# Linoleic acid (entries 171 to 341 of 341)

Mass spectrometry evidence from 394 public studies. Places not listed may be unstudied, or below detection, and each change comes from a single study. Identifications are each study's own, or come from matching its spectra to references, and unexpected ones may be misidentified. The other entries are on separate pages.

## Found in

- sperm (Mus musculus) | 1 study
- testis (Mus musculus) | 1 study
- tumor-associated macrophages (Mus musculus) | 1 study
- oral squamous cell carcinoma (Mus musculus) | 1 study
- hepatocellular carcinoma (Mus musculus) | 1 study
- Kupffer cells (Mus musculus) | 1 study
- mammary tumor (Mus musculus) | 1 study
- frontal lobe (Mus musculus) | 1 study
- hippocampus (Mus musculus) | 1 study
- 4T1 tumor (Mus musculus) | 1 study
- KPC cells (Mus musculus) | 1 study
- MSIE cells (Mus musculus) | 1 study
- lung (Mus musculus) | 1 study
- proximal tubular epithelial cells (Mus musculus) | 1 study
- gut contents (Mus musculus) | 1 study
- intestinal contents (Mus musculus with Escherichia coli) | 1 study
- epididymal white adipose tissue (Mus musculus) | 1 study
- skeletal muscle (Mus musculus) | 1 study
- visceral white adipose tissue (Mus musculus) | 1 study
- embryonic stem cells (Mus musculus) | 1 study
- prostate (Mus musculus) | 1 study
- fetal serum (Mus musculus) | 1 study
- Th1 cells (Mus musculus) | 1 study
- embryonic fibroblasts (Mus musculus) | 1 study
- urine (Mus musculus) | 1 study
- inguinal white adipose tissue (Mus musculus) | 1 study
- gonadal white adipose tissue (Mus musculus) | 1 study
- uterus (Mus musculus) | 1 study
- bone marrow-derived macrophages (Mus musculus) | 1 study
- striatum (Mus musculus) | 1 study
- spleen (Mus musculus) | 1 study
- spleen (Mus musculus with Vibrio parahaemolyticus) | 1 study
- articular cartilage (Mus musculus) | 1 study
- leaf (Nicotiana tabacum with Enterobacter hormaechei) | 1 study
- head kidney monocytes/macrophages (Oreochromis niloticus) | 1 study
- blood plasma (Oryctolagus cuniculus) | 1 study
- longissimus dorsi muscle (Ovis aries) | 1 study
- blood serum (Ovis aries) | 1 study
- rumen contents (Ovis aries) | 1 study
- root (Panicum virgatum with Laccaria bicolor) | 1 study
- gill (Penaeus vannamei) | 1 study
- hepatopancreas (Penaeus vannamei) | 1 study
- cultured cells (Phaeodactylum tricornutum) | 1 study
- mycelium (Phytophthora nicotianae) | 1 study
- leaf (Pisum sativum) | 1 study
- herbal preparation (Polygala tenuifolia with Panax ginseng with Wolfiporia cocos with Acorus tatarinowii) | 1 study
- phloem (Populus tremula) | 1 study
- cambium (Populus tremula) | 1 study
- expanding xylem (Populus tremula) | 1 study
- mature xylem (Populus tremula) | 1 study
- root (Populus tremula × Populus tremuloides) | 1 study
- root (Populus x canescens) | 1 study
- root (Populus x canescens with Paxillus involutus) | 1 study
- stem (Prunus mume) | 1 study
- stem (Prunus mume with Prunus persica) | 1 study
- cultured cells (Prymnesium sp.) | 1 study
- thallus (Ramalina farinacea) | 1 study
- myocardium (Rattus norvegicus) | 1 study
- intestinal contents (Rattus norvegicus) | 1 study
- INS-1 cells (Rattus norvegicus) | 1 study
- inguinal white adipose tissue (Rattus norvegicus) | 1 study
- kidney (Rattus norvegicus) | 1 study
- intestine (Seriola dumerili) | 1 study
- leaf (Solanum habrochaites) | 1 study
- glandular trichome (Solanum habrochaites) | 1 study
- fruit (Solanum lycopersicum) | 1 study
- ovary (Solanum lycopersicum) | 1 study
- leaf (Solanum lycopersicum) | 1 study
- leaf (Solanum tuberosum) | 1 study
- whole plant (Spirodela polyrhiza) | 1 study
- cultured cells (Staphylococcus aureus) | 1 study
- embryo (Strongylocentrotus purpuratus) | 1 study
- oocytes (Sus scrofa) | 1 study
- milk (Sus scrofa) | 1 study
- liver (Sus scrofa) | 1 study
- sausage (Sus scrofa) | 1 study
- subcutaneous adipose tissue (Sus scrofa) | 1 study
- omental adipose tissue (Sus scrofa) | 1 study
- mesenteric adipose tissue (Sus scrofa) | 1 study
- pericardial adipose tissue (Sus scrofa) | 1 study
- retroperitoneal adipose tissue (Sus scrofa) | 1 study
- heart (Sus scrofa) | 1 study
- IPEC-J2 cells (Sus scrofa) | 1 study
- IPEC-J2 cells (Sus scrofa with Porcine epidemic diarrhea virus) | 1 study
- IPEC-J2 cells (Sus scrofa with Rotavirus A) | 1 study
- IPEC-J2 cells (Sus scrofa with Rotavirus A with Porcine epidemic diarrhea virus) | 1 study
- cultured cells (Synechococcus sp.) | 1 study
- pupa (Telenomus remus) | 1 study
- cultured cells (Tetraselmis chuii) | 1 study
- cultured cells (Thalassiosira sp.) | 1 study
- larva (Thitarodes xiaojinensis) | 1 study
- larva (Thitarodes xiaojinensis with Ophiocordyceps sinensis) | 1 study
- leaf (Triticum aestivum) | 1 study
- bloodstream form (Trypanosoma brucei) | 1 study
- semen (Tursiops truncatus) | 1 study
- seminal plasma (Tursiops truncatus) | 1 study
- flower (Vitex negundo) | 1 study
- stem (Vitex negundo) | 1 study
- leaf (Vitex negundo) | 1 study
- soil (microbial community) | 1 study
- agricultural soil (microbial community) | 1 study
- grassland soil (microbial community) | 1 study
- compost (microbial community) | 1 study
- rhizosphere soil (microbial community with Saposhnikovia divaricata) | 1 study
- supragingival dental plaque (microbial community with Homo sapiens) | 1 study
- hindgut (microbial community with Bombus terrestris) | 1 study
- rhizosphere soil (microbial community with Arachis hypogaea) | 1 study
- rhizosphere soil (microbial community with Glycine max) | 1 study

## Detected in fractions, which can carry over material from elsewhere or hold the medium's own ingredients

- root apoplastic fluid, culture medium (Brassica rapa with Pseudomonas sp.) | 1 study
- fruit, extracellular vesicles (Hippophae rhamnoides) | 1 study
- blastocyst, culture medium (Homo sapiens) | 1 study
- glioblastoma stem cells, culture medium (Homo sapiens) | 1 study
- glioblastoma stem cells, culture medium (Homo sapiens with Rattus norvegicus) | 1 study
- proximal colon, mucus (Mus musculus) | 1 study
- mid colon, mucus (Mus musculus) | 1 study
- distal colon, mucus (Mus musculus) | 1 study
- brain organoids, culture medium (Rattus norvegicus) | 1 study
- cultured cells, culture medium (Rhizopus microsporus) | 1 study
- cultured cells, culture medium (Trypanosoma congolense) | 1 study
- culture medium (Trypanosoma congolense) | 1 study

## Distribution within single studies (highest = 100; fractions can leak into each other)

- Vitex negundo: stem 100, leaf 29, flower 22
- Camellia lanceoleosa: root 100, stem 87, leaf 43, seed kernel 36, down to flower 24

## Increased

- adenine-induced chronic kidney disease (0.2% adenine diet, 6 weeks) vs normal diet — blood plasma of adult female C57BL/6 mice — 6.6x (n=6)
- pulmonary nodules vs healthy — human blood plasma — 1.5x (n=20)
- 1 week of wheel-running exercise vs sedentary — blood plasma of C57BL/6 mice — 3.3x (n=3)
- day of calving vs 21 days prepartum — blood plasma of multiparous Holstein dairy cows — 1.9x (n=22)
- critical vs asymptomatic COVID-19 — serum of adult COVID-19 patients without major comorbidities — 2.7x (n=5)
- fatal vs asymptomatic COVID-19 — serum of adult COVID-19 patients without major comorbidities — 2.4x (n=16)
- calorie restriction (fasted overnight) vs ad libitum feeding (not fasted) — blood serum of 87-week-old female C57BL/6J mice — 1.8x (n=8)
- calorie restriction in two meals (fasted overnight) vs ad libitum feeding (not fasted) — blood serum of 87-week-old female C57BL/6J mice — 1.7x (n=8)
- human serum vs RPMI medium — Staphylococcus aureus strain BPH2760 cells — 35x (n=6)
- human serum vs RPMI medium — Staphylococcus aureus strain BPH2819 cells — 30x (n=6)
- human serum vs RPMI medium — Staphylococcus aureus strain BPH2900 cells — 63x (n=6)
- human serum vs RPMI medium — Staphylococcus aureus strain BPH2947 cells — 22x (n=6)
- human serum vs RPMI medium — Staphylococcus aureus strain BPH2986 cells — 23x (n=6)
- glycerol (YPG) vs glucose (YPD) medium, wild type — Candida auris cells grown on agar plates — 7x (n=4)
- bcr1 deletion vs wild type, both on YPD — Candida auris cells grown on agar plates — 2.7x (n=4)
- bcr1 deletion vs wild type, both on YPG — Candida auris cells grown on agar plates — 2.3x (n=4)
- glycerol (YPG) vs glucose (YPD) medium, bcr1 deletion — Candida auris cells grown on agar plates — 5.9x (n=4)
- 50 vs 30 days after pollination — embryos of developing Juglans mandshurica fruit — 1.7x (n=3)
- alimentary small cell lymphoma vs healthy — feces of pet cats — 3.2x (n=11)
- black rice varieties vs red rice varieties — mature unmilled grains of Asian rice (Oryza sativa) varieties — 1.8x (n=24)
- multiplex Hd2/Hd4/Hd5/GS3/GN1a/Sd1 mutant vs wild type — dehusked grain of Hassawi red rice (Oryza sativa) — 1.8x (n=3)
- shredding (high-intensity wounding) vs intact head, 12 h storage — harvested broccoli (Brassica oleracea var. italica) florets — 1.8x (n=6)
- modified 30% cellulose fiber diet vs regular diet — liver of young male C57BL/6J mice — 2.5x (n=5)
- 2 mM butyrate (2 days) vs untreated — immortalized mouse small intestinal epithelial (MSIE) cells — 1.5x (n=4)
- Hi-MYC vs wild type, both on control diet — dorsolateral prostate lobes of 24-week-old FVB mice — 6.1x (n=6)
- Hi-MYC vs wild type, both on high-fat diet — dorsolateral prostate lobes of 24-week-old FVB mice — 7.2x (n=6)
- acute wound edge day 7 vs unwounded skin — skin biopsies from the lower leg of older human adults — 4.8x (n=13)
- acute wound edge day 7 vs day 1 — skin biopsies from the lower leg of older human adults — 4x (n=13)
- 120 d storage at 5 °C vs at harvest — taproots of greenhouse-grown sugarbeet (Beta vulgaris) plants — 3.5x (n=6)

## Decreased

- influenza A H1N1 (WSN) infection vs mock — human A549 lung adenocarcinoma cells — 2.1x (n=6)
- ApcMin/+ vs wild type, both on a high-fat diet — blood serum of male mice on a 60% high-fat diet — 2.9x (n=6)
- high-fat diet (NAFLD) vs standard chow, 12 weeks — blood serum of male C57BL/6 mice — 1.5x (n=9)
- high-fat diet vs standard diet, NQO1 transgenic — blood serum of adult male C57BL/6J mice — 1.9x (n=5)
- high-fat diet vs standard diet, wild type — epididymal white adipose tissue of adult male C57BL/6J mice — 1.7x (n=5)
- red rice varieties vs brown rice varieties — mature unmilled grains of Asian rice (Oryza sativa) varieties — 3.3x (n=4)
- L4 larvae (from dolphin) vs L3 larvae (from hake) — whole larvae of the parasitic nematode Anisakis simplex — 3.6x (n=4)
- embryonic day 19.5 vs 15.5 — liver of mouse embryos in late gestation — 2.2x (n=6)
- high-fat diet vs standard diet, NQO1 transgenic — liver of adult male C57BL/6J mice — 2.1x (n=5)
- PDAC tumor vs non-tumor pancreatic tissue — pancreatic tissue from patients with pancreatic ductal adenocarcinoma — 5x (n=33)
- LPS (1 µg/ml, 24 h) vs vehicle — mouse RAW 264.7 macrophage cells — 1.6x (n=7)
- high-fat diet vs standard diet, wild type — skeletal muscle of adult male C57BL/6J mice — 1.8x (n=5)
- storage at 12 °C vs 5 °C, both for 40 d — taproots of greenhouse-grown sugarbeet (Beta vulgaris) plants — 3.1x (n=6)

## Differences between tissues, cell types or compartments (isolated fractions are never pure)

- flower vs stem — Vitex negundo — 3.8x lower (n=3)
- greater omentum vs subcutaneous back fat — Sus scrofa — 2.8x lower (n=11)
- root vs leaf — Camellia lanceoleosa — 2.1x higher (n=3)
- root tip vs mature leaf — Kalanchoe fedtschenkoi — 5.3x higher (n=3)
- stem vs leaf — Vitex negundo — 3x higher (n=3)
- stem vs leaf — Camellia lanceoleosa — 1.9x higher (n=3)
- stem vs mature leaf — Kalanchoe fedtschenkoi — 3.3x higher (n=3)